== TG 14:0_16:1_18:1 ==

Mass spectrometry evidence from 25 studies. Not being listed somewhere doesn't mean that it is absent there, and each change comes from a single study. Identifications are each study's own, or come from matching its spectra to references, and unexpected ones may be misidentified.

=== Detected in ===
* liver (Mus musculus) | 2 studies
* coelomic fluid (Azumapecten farreri) | 1 study
* whole adult (Drosophila melanogaster) | 1 study
* HCT116 cells (Homo sapiens) | 1 study
* iPSC-derived brain organoids (Homo sapiens) | 1 study
* LIM1215 cells (Homo sapiens) | 1 study
* HEC-1-B cells (Homo sapiens) | 1 study
* OVCAR-8 cells (Homo sapiens) | 1 study
* 786-O cells (Homo sapiens) | 1 study
* PANC-1 cells (Homo sapiens) | 1 study
* SW1990 cells (Homo sapiens) | 1 study
* skin wound (Mus musculus) | 1 study
* blood plasma (Mus musculus) | 1 study
* skin (Mus musculus) | 1 study
* hepatocytes (Mus musculus) | 1 study
* renal proximal tubule cells (Mus musculus) | 1 study
* heart (Mus musculus) | 1 study
* cerebral cortex (Mus musculus) | 1 study
* cultured cells (Mycobacterium smegmatis) | 1 study
* skeletal muscle satellite cells (Ovis aries) | 1 study
* backfat (Sus scrofa) | 1 study
* liver (Sus scrofa) | 1 study
* larva (Tenebrio molitor) | 1 study

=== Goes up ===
* HSV-1 infection (18 h) vs mock — GM-CSF bone marrow-derived dendritic cells from C57BL/6J mice — 2.7-fold (n=5)
* ferrostatin-1 plus IKE vs IKE alone (24 h) — human SU-DHL-6 diffuse large B cell lymphoma cells — 1.7-fold (n=3)

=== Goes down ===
* ECI2 overexpression vs negative control vector — human HCT116 colorectal cancer cells — 1.7-fold (n=3)
* ACSL1 shRNA knockdown vs control shRNA — adipocytes differentiated in culture from Ovis aries preadipocytes — 1.8-fold (n=6)
* 1 µM IKE vs DMSO (24 h) — human SU-DHL-6 diffuse large B cell lymphoma cells — 1.7-fold (n=3)
* JTC801 (3.5 µM, 12 h) vs untreated — human SW1990 pancreatic cancer cells — 1.5-fold (n=6)